== Metabolite differences between seeds and pericarp of ripe yellow pepper (Capsicum annuum) fruit ==

Seeds and the fleshy fruit wall (pericarp) were dissected from the same fully yellow ripe pepper fruits and compared by untargeted reverse-phase UPLC-QTOF mass spectrometry in negative ion mode. The seed is an oil-rich embryo and endosperm inside a seed coat, while the pericarp is the ripened ovary wall that makes up most of the fruit.

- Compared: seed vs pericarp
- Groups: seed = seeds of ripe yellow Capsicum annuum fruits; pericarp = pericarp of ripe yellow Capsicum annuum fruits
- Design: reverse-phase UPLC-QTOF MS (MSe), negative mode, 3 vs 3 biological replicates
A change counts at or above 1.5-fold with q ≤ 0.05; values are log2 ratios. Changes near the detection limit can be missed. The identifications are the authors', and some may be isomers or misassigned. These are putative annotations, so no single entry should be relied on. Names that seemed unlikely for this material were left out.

Of 38 compounds tested, 13 were higher and 15 lower in “seed” than in “pericarp”.

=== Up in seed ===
Metabolite	Log2 fold change	Replicates agreeing
Ferulic acid	+5.2	3/3
LPE 18:1	+4.9	3/3
LPC 18:2	+4.7	3/3
LPC 18:0	+3.4	3/3
9-HODE	+3.4	3/3
Protocatechuic acid	+3.2	3/3
Glyceric acid	+3.2	3/3
9,12,13-TriHOME	+2.9	3/3
Malic acid	+2.4	3/3
Palmitic acid	+1.8	3/3
Guanosine	+1.3	3/3
Tryptophan	+1.2	3/3
LPE 16:0	+0.7	3/3

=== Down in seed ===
Metabolite	Log2 fold change	Replicates agreeing
Threonine	-5.2	3/3
Abscisic acid	-4.8	3/3
Quinic acid	-4.0	3/3
Abscisic acid glucose ester	-3.9	3/3
UDP-galactose	-3.5	3/3
Ala-Glu	-3.2	3/3
IMP	-2.6	3/3
Leu-Phe	-2.5	3/3
Astragalin	-2.4	3/3
Traumatic acid	-2.2	3/3
Isocitric acid	-2.2	3/3
Leu-Gln	-1.4	3/3
Ribose	-0.9	3/3
GMP	-0.8	3/3
Adenine	-0.7	3/3

The seeds give much stronger signals for lysophospholipids (LPE 18:1, LPC 18:2, LPC 18:0), oxidized linoleic acid derivatives (9-HODE, 9,12,13-TriHOME) and the phenolic acid ferulic acid. The pericarp is richer in quinic acid, threonine, abscisic acid and its glucose ester, UDP-galactose and astragalin.